Metabolites in Peucedanum praeruptorum leaves at the flowering versus vegetative stage

Peucedanum praeruptorum is an Apiaceae medicinal herb best known for the coumarins in its root. Leaves were taken from garden-grown plants at the vegetative stage and again at flowering. Methanol extracts were profiled by untargeted reverse-phase liquid chromatography–mass spectrometry in negative ion mode.

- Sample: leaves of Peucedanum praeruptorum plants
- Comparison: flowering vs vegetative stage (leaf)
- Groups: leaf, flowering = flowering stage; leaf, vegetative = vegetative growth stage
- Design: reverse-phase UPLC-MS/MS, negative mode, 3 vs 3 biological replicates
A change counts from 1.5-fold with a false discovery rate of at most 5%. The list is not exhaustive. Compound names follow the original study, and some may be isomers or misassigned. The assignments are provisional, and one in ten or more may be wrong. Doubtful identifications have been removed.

Of 35 compounds compared, none was higher and 3 lower in “leaf, flowering” than in “leaf, vegetative”.

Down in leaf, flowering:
- 2-Isopropylmalic acid  9.4-fold, q=0.005
- Tryptophan  8.9-fold, q=0.02
- UDP-galactose  4.1-fold, q=0.02

Tryptophan is lower in flowering-stage leaves. So is 2-isopropylmalic acid, an intermediate of leucine synthesis, and so is the sugar-nucleotide UDP-galactose. The two stages were sampled at different times of year, so seasonal effects coincide with stage.